Metabolites of tumor-associated macrophages from orthotopic liver tumors in Wdr4-floxed mice (negative ion mode)

Macrophages that infiltrate liver tumors were isolated by flow cytometric sorting from mice carrying orthotopic hepatocellular carcinomas. These mice carry a floxed Wdr4 allele without deletion, so their macrophages keep normal Wdr4, a WD-repeat protein that partners the METTL1 methyltransferase to make m7G modifications in tRNA. The sorted cell pellets were frozen and analyzed by untargeted liquid chromatography–mass spectrometry in negative ion mode.

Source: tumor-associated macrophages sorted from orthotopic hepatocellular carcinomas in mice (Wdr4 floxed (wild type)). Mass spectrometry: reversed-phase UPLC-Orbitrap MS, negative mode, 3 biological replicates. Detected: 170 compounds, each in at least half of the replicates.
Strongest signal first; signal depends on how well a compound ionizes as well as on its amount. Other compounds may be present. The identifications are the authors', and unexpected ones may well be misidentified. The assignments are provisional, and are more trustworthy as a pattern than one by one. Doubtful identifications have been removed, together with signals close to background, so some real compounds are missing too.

| rank | molecule |
| --- | --- |
| 1 | UDP-N-acetylgalactosamine |
| 2 | LPC 16:0 |
| 3 | Inosine |
| 4 | LPI 18:1 |
| 5 | Uridine |
| 6 | LPE 18:1 |
| 7 | LPC 18:1 |
| 8 | Arachidonic acid |
| 9 | LPE P-18:1 |
| 10 | Glutathione disulfide |
| 11 | LPE 18:0 |
| 12 | LPE P-16:0 |
| 13 | UMP |
| 14 | Hypoxanthine |
| 15 | PE P-16:0/18:1 |
| 16 | FAD |
| 17 | LPE 20:4 |
| 18 | LPS 18:1 |
| 19 | AMP |
| 20 | Phenylalanine |
| 21 | Glycerophosphoglycerol |
| 22 | UDP-galactose |
| 23 | PE P-18:0/18:2 |
| 24 | Pyroglutamic acid |
| 25 | LPE 16:0 |
| 26 | ADP |
| 27 | Isoleucine |
| 28 | Citric acid |
| 29 | PE 18:0_18:2 |
| 30 | Pantothenic acid |
| 31 | Docosahexaenoic acid |
| 32 | GMP |
| 33 | Tryptophan |
| 34 | PE P-18:0/20:4 |
| 35 | Lactic acid |
| 36 | LPI 18:2 |
| 37 | LPE 20:3 |
| 38 | N-Acetylneuraminic acid |
| 39 | FA 16:1 |
| 40 | Phosphate |
| 41 | Palmitic acid |
| 42 | LPI 16:0 |
| 43 | Glycerophosphoinositol |
| 44 | Glutamic acid |
| 45 | Malic acid |
| 46 | Guanosine |
| 47 | FA 22:5 |
| 48 | UDP-glucuronic acid |
| 49 | Leu-Ile |
| 50 | PS 18:0_18:1 |
| 51 | Tyrosine |
| 52 | Thr-Leu |
| 53 | PG 16:0_18:1 |
| 54 | ADP-ribose |
| 55 | LPS 18:0 |
| 56 | PE 16:0_18:1 |
| 57 | Ile-Phe |
| 58 | LPE 18:2 |
| 59 | PE 18:0_20:4 |
| 60 | FA 20:1 |
| 61 | PG 18:1_18:1 |
| 62 | LPE P-18:0 |
| 63 | gamma-Glu-Tyr |
| 64 | Val-Thr |
| 65 | NAD+ |
| 66 | Val-Leu |
| 67 | Succinic acid |
| 68 | IMP |
| 69 | Ile-Leu |
| 70 | FA 20:2 |
| 71 | gamma-Glu-Phe |
| 72 | UDP |
| 73 | Cer 18:1;O2/16:0 |
| 74 | Phe-Ser |
| 75 | UDP-xylose |
| 76 | PE 18:0_20:3 |
| 77 | LPI 18:0 |
| 78 | N-Acetylglucosamine 1-phosphate |
| 79 | Ile-Val |
| 80 | CMP |
| 81 | Guanine |
| 82 | gamma-Glu-Ile |
| 83 | Pyrophosphate |
| 84 | Linoleic acid |
| 85 | NADP+ |
| 86 | Ala-Ile |
| 87 | Gly-Leu |
| 88 | Leu-Glu |
| 89 | Val-Val |
| 90 | FMN |
| 91 | PE 18:0_22:6 |
| 92 | Pyridoxine |
| 93 | Thr-Asp |
| 94 | Ala-Phe |
| 95 | Ribose 5-phosphate |
| 96 | Folic acid |
| 97 | Phe-Gln |
| 98 | Ser-Phe |
| 99 | PE P-18:1/22:6 |
| 100 | Val-Met |
| 101 | GDP |
| 102 | Phe-Thr |
| 103 | Leu-Tyr |
| 104 | Gluconic acid |
| 105 | Val-Tyr |
| 106 | Phosphocreatine |
| 107 | PE 16:0_18:2 |
| 108 | S-Adenosylhomocysteine |
| 109 | PE P-18:0/22:4 |
| 110 | Aspartic acid |
| 111 | Xanthosine 5'-monophosphate |
| 112 | Thymidine |
| 113 | Ketoleucine |
| 114 | GDP-fucose |
| 115 | Pro-Leu |
| 116 | CDP-ethanolamine |
| 117 | PE 16:1_18:1 |
| 118 | PI 16:0_20:4 |
| 119 | Tyr-Phe |
| 120 | Tyr-Ile |
| 121 | Ala-Glu |
| 122 | Tyr-Tyr |
| 123 | Phe-Tyr |
| 124 | Phe-Gly |
| 125 | Methionine |
| 126 | Phe-Asp |
| 127 | Gly-Tyr |
| 128 | Xanthosine |
| 129 | 9-HODE |
| 130 | Leu-Ala |
| 131 | Myristic acid |
| 132 | Adenosine |
| 133 | Phe-Val |
| 134 | 2-Phosphoglyceric acid |
| 135 | Ophthalmic acid |
| 136 | Glucose |
| 137 | 2-Hydroxyisocaproic acid |
| 138 | dTMP |
| 139 | Glu-Val |
| 140 | Succinyladenosine |
| 141 | Pantetheine 4'-phosphate |
| 142 | 5'-Methylthioadenosine |
| 143 | Pyridoxal 5'-phosphate |
| 144 | Uracil |
| 145 | Tyr-Asp |
| 146 | Riboflavin |
| 147 | 13-HODE |
| 148 | Dephospho-CoA |
| 149 | Pyridoxal |
| 150 | Glu-Leu |
| 151 | Phe-Met |
| 152 | Trp-Gly |
| 153 | Xanthine |
| 154 | Ser-Val |
| 155 | Pseudouridine |
| 156 | Behenic acid |
| 157 | 4'-Phosphopantothenic acid |
| 158 | 2-Hydroxy-3-methylbutyric acid |
| 159 | dGMP |
| 160 | Val-Trp |
| 161 | Trp-Ile |
| 162 | Phe-Trp |
| 163 | Glutathione |
| 164 | Pentadecanoic acid |
| 165 | Heptadecanoic acid |
| 166 | Arachidic acid |
| 167 | S-Lactoylglutathione |
| 168 | NADH |
| 169 | Myristoleic acid |
| 170 | Uric acid |

Nucleotide sugars such as UDP-N-acetylgalactosamine and UDP-galactose rank alongside lysophospholipids and nucleosides and bases (inosine, uridine, hypoxanthine). Negative ionization favours acidic species like nucleotides, organic acids, lysophosphatidylethanolamines and lysophosphatidylinositols. Because the cells spent time in sorting before freezing, levels of labile energy metabolites and nucleoside breakdown products may partly reflect handling.